Bovine mammary epithelial cells in complete medium versus medium lacking essential amino acids

Primary bovine mammary epithelial cells were serum-starved overnight and then cultured for 6 hours either in complete DMEM-F12 or in DMEM-F12 without any of the ten essential amino acids. Intracellular amino acids were measured by targeted LC-MS/MS. Non-essential amino acids such as tyrosine and glutamine were present in both media.

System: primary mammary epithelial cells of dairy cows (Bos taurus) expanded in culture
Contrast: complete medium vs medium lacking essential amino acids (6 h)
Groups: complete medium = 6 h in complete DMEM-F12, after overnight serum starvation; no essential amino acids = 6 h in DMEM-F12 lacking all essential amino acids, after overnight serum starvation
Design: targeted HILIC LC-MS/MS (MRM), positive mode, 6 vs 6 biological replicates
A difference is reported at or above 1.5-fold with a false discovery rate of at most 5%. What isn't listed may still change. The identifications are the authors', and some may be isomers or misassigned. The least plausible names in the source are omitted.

Of 20 compounds tested, 2 were higher and 2 lower in “complete medium” than in “no essential amino acids”.

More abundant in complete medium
Phenylalanine; 4×, 6/6 agree, q=0.05
Threonine; 1.9×, 6/6 agree, q=0.002

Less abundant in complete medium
Tyrosine; 7.2×, 6/6 agree, q=3e-09
Glutamine; 1.5×, 6/6 agree, q=0.01

Phenylalanine and threonine are higher with the full medium, while tyrosine is much lower. Tyrosine and phenylalanine are taken up by the same large neutral amino acid transporter, so a medium rich in competing amino acids can limit tyrosine entry. Lower glutamine fits its known role as the exchange partner that leaves the cell when such transporters bring essential amino acids in.